== Sphingolipid and sterol changes in mouse megakaryocytes between day 1 and day 7 of thrombopoietin culture ==

Mouse bone marrow cells were differentiated into megakaryocytes with thrombopoietin and enriched by BSA gradient after one or seven days. By day 7 the cultures contain mature, polyploid megakaryocytes that begin forming proplatelets. Sterols and sphingolipids were quantified by targeted LC-MS/MS with internal standards and normalized to protein.

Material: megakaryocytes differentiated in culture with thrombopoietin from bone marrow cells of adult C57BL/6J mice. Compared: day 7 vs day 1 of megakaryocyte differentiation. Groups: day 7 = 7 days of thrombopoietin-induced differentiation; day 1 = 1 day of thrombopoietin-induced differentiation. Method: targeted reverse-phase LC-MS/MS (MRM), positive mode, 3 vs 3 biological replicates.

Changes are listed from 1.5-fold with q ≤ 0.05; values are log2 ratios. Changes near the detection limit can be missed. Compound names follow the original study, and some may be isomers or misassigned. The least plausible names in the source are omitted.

Of 65 compounds tested, 12 were higher and none lower in “day 7” than in “day 1”.

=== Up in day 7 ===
SPB 18:2;O2: +4.0, 3/3 agree, q=0.02; SM 18:0;O2/24:0: +2.9, 3/3 agree, q=0.007; SPB 18:0;O2: +2.3, 3/3 agree, q=0.003; SPB 18:1;O2: +2.2, 3/3 agree, q=0.007; SM 18:1;O2/20:0: +1.8, 3/3 agree, q=0.007; HexCer 18:1;O2/26:1: +1.7, 3/3 agree, q=0.02; SM 18:1;O2/22:0: +1.3, 3/3 agree, q=0.01; Cer 18:2;O2/22:0: +1.2, 3/3 agree, q=0.02; HexCer 18:1;O2/26:0: +1.1, 3/3 agree, q=0.05; SE 27:1/18:0: +1.0, 3/3 agree, q=0.05; Cer 18:0;O2/22:0: +1.0, 3/3 agree, q=0.03; Cer 18:2;O2/24:0: +0.8, 3/3 agree, q=0.05.

Free sphingoid bases are among the largest rises, led by sphingadienine at about sixteen-fold. Sphingomyelins carrying 20:0, 22:0 and 24:0 chains and very-long-chain hexosylceramides also rise. Cholesteryl stearate (SE 27:1/18:0) also increases. The gradient-enriched population changes as cells mature, so some differences may reflect culture composition.